**Pentacosanoic acid**

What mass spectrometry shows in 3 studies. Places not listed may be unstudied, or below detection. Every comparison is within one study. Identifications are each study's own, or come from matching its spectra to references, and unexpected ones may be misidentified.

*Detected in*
- epidermis (Mus musculus)	1 study
- tear fluid (Mus musculus)	1 study
- blood plasma (Mus musculus)	1 study